**Serum metabolites of unstressed dairy goats (Capra hircus), negative-ion LC–MS**

Blood serum was collected from dairy goats kept under normal, non-heat-stress conditions, as the control group of a study on heat stress and melatonin supplementation. Metabolites were extracted and profiled by untargeted reversed-phase UHPLC–high-resolution mass spectrometry in negative ion mode, which favours acids, sulfates and other anionic compounds.

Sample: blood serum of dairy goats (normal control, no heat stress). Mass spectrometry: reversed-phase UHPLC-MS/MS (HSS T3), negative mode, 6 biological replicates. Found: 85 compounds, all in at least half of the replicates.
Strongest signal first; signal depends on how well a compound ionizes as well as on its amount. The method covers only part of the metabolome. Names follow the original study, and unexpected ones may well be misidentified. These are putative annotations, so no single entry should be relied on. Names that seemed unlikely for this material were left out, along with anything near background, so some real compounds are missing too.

Rank	Compound	Found in
1	Hippuric acid	6/6
2	3-Hydroxydodecanoic acid	6/6
3	Phenylacetylglycine	6/6
4	LPC 18:2	6/6
5	3-Hydroxybutyric acid	6/6
6	4-Ethylphenyl sulfate	6/6
7	Inosine	6/6
8	LPC 18:1	6/6
9	Citric acid	6/6
10	Phenol sulfate	6/6
11	Succinic acid	6/6
12	LPC 18:3	6/6
13	Indoxyl sulfate	5/6
14	Threonic acid	6/6
15	3-Hydroxymyristic acid	6/6
16	Glycocholic acid	5/6
17	4-Methylcatechol sulfate	6/6
18	Sebacic acid	6/6
19	Ketoleucine	5/6
20	3-Hydroxyhexadecanoic acid	6/6
21	Butyrylglycine	6/6
22	LPC 15:0	6/6
23	3-Hydroxyisovaleric acid	6/6
24	Citrulline	6/6
25	Glutamine	6/6
26	Allantoin	6/6
27	PE 18:0_18:2	6/6
28	3-Hydroxydecanoic acid	6/6
29	PE 18:1_18:1	6/6
30	3-(3-Hydroxyphenyl)propanoic acid	6/6
31	Tyrosine	6/6
32	PC 17:0_18:2	5/6
33	Pseudouridine	6/6
34	Ornithine	6/6
35	Cinnamoylglycine	6/6
36	Phenylalanine	6/6
37	Isovalerylglycine	6/6
38	Uric acid	6/6
39	2-Hydroxyisocaproic acid	6/6
40	Guanosine	6/6
41	Hypoxanthine	6/6
42	Propionylglycine	6/6
43	N-Acetylornithine	6/6
44	LPE 18:1	6/6
45	LPE 18:2	6/6
46	Histidine	6/6
47	Pantothenic acid	6/6
48	Chenodeoxycholic acid	6/6
49	Indolelactic acid	6/6
50	alpha-D-Glucose	6/6
51	Gluconic acid	6/6
52	Acetylglycine	6/6
53	Uridine	6/6
54	Thymidine	6/6
55	N-Lactoylglycine	6/6
56	Glycodeoxycholic acid	6/6
57	Taurodeoxycholic acid	5/6
58	myo-Inositol	6/6
59	Xanthine	6/6
60	Kynurenine	6/6
61	Creatine	6/6
62	N-Acetylvaline	6/6
63	Taurine	6/6
64	PC 15:0_18:2	6/6
65	2-Hydroxyglutaric acid	6/6
66	5-Hydroxyindoleacetic acid	6/6
67	PE 16:0_18:1	6/6
68	Alanine	6/6
69	Deoxyuridine	6/6
70	Hexanoylglycine	6/6
71	3-Hydroxyhippuric acid	6/6
72	4-Hydroxyhippuric acid	6/6
73	Malonic acid	6/6
74	Malic acid	6/6
75	LPE 16:0	6/6
76	4-Hydroxyphenylacetic acid	6/6
77	N-Acetylisoleucine	6/6
78	PC 15:0_20:4	6/6
79	1-Methylguanosine	6/6
80	PE 18:0_20:3	5/6
81	LPE 15:0	6/6
82	3-(3-Hydroxyphenyl)propionic acid sulfate	6/6
83	Cortisol	6/6
84	Leucine	5/6
85	Pro-Hyp	5/6

Glycine conjugates and sulfated phenolics rank highly, including hippuric acid, phenylacetylglycine, 4-ethylphenyl sulfate, phenol sulfate and indoxyl sulfate. These are host-conjugated products of gut and rumen microbial metabolism of dietary aromatics, which is expected in a plant-fed ruminant. 3-Hydroxybutyric acid is also prominent; in ruminants it is largely formed from rumen-derived butyrate by the rumen wall.